Staphylococcus aureus strain BPH2947 metabolome after incubation in RPMI 1640 (HILIC LC-MS, negative mode)

The bloodstream isolate S. aureus BPH2947 was grown in brain heart infusion broth and then held in RPMI 1640 medium for 2 h at 37 °C. Cells were quenched in ice-cold PBS, washed and extracted with methanol–water. Polar metabolites were separated by HILIC and detected by negative-mode electrospray Q-TOF MS, using a library of authentic standards.

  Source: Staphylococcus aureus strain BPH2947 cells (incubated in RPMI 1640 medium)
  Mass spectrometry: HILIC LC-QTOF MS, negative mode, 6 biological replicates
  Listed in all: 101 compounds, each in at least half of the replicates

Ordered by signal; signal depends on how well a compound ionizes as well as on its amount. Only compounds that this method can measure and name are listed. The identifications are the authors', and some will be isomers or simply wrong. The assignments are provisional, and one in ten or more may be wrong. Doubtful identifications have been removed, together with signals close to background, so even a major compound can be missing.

  Glutamic acid
  GABA
  Aspartic acid
  N-Acetyllysine
  Alanine
  Adenine
  Glycolic acid
  N-Acetylglutamine
  Glucosamine
  Proline
  Pyroglutamic acid
  Acetylglycine
  N-Acetylglutamic acid
  Asparagine
  Palmitic acid
  UDP-N-acetylglucosamine
  Betaine
  Citrulline
  Gluconic acid
  Ornithine
  Orotic acid
  Phosphate
  Glutamine
  Phenylalanine
  Malic acid
  Succinic acid
  Methionine
  5-Aminolevulinic acid
  2-Aminobutyric acid
  NADH
  Methionine sulfoxide
  Fructose
  dUMP
  Fumaric acid
  Ala-Gly
  Threonic acid
  Guanine
  Oxalic acid
  Glycine
  ADP
  Citric acid
  Threonine
  Heptadecanoic acid
  Histidine
  Mannitol
  Acetoacetic acid
  Taurine
  N-Acetylornithine
  Leucine
  Valine
  UMP
  Ureidopropionic acid
  Myristic acid
  Deoxyuridine
  Glyceric acid
  Isoleucine
  Serine
  ATP
  Uridine
  Coenzyme A
  Tyrosine
  Caprylic acid
  2-Oxoglutaric acid
  Gluconolactone
  dAMP
  Thymine
  GMP
  UDP
  Ribose
  Malonic acid
  Capric acid
  Glucose
  Caproic acid
  Lauric acid
  FAD
  Xanthine
  3-Phosphoglyceric acid
  Glycerol
  Lysine
  Acetyl-CoA
  N-Acetylmethionine
  CMP
  Thiamine
  Thiamine pyrophosphate
  Arabinose
  Guanosine
  NADPH
  Valeric acid
  GDP
  Glycerol 3-phosphate
  Cytidine
  Phosphoenolpyruvic acid
  dGMP
  dCMP
  1,5-Anhydroglucitol
  Ribitol
  Cystathionine
  Deoxycytidine
  Tryptophan
  2'-Deoxyinosine 5'-monophosphate
  Arginine

Amino acids and their derivatives head the list: glutamic acid, GABA, aspartic acid, N-acetyllysine and alanine.